## 1-Kestose

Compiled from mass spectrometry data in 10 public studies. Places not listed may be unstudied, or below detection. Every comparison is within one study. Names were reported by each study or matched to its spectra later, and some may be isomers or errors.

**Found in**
• hindgut (Apis mellifera); 1 study
• needle (Cryptomeria fortunei); 1 study
• leaf (Nicotiana tabacum with Enterobacter hormaechei); 1 study
• fibrous root (Panax notoginseng); 1 study
• shoot (Secale cereale); 1 study
• anther (Triticum aestivum with Fusarium graminearum); 1 study
• grassland soil (microbial community); 1 study
• supragingival dental plaque (microbial community with Homo sapiens); 1 study

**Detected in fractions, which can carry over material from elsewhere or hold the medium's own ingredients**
• leaf, apoplast (Hordeum vulgare); 1 study
• leaf, apoplast (Hordeum vulgare with Xanthomonas translucens); 1 study

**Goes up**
• 120 d storage at 12 °C vs at harvest, in taproots of greenhouse-grown sugarbeet (Beta vulgaris) plants: 10-fold (n=6)

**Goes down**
• bare (plant exclusion) vs vegetated grassland, in topsoil (0–10 cm) from field plots of a grassland plant-exclusion experiment: 2.7-fold (n=7)